**TG 20:1_32:1**

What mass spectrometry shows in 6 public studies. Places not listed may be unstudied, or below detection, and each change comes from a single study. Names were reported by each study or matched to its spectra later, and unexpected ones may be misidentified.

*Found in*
N/TERT-1 cells (Homo sapiens)  1 study
blood serum (Homo sapiens)  1 study
blood plasma (Homo sapiens)  1 study
breast cancer cell lines (Homo sapiens)  1 study
EO771 cells (Mus musculus)  1 study
blubber (Tursiops truncatus)  1 study

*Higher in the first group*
6 months after COVID-19 hospitalization vs healthy controls — EDTA blood plasma of adults — 1.5x (n=28)
palmitoleic acid (5 µM, 2 days) vs DMSO — mouse EO771 breast cancer cells — 3.8x (n=3)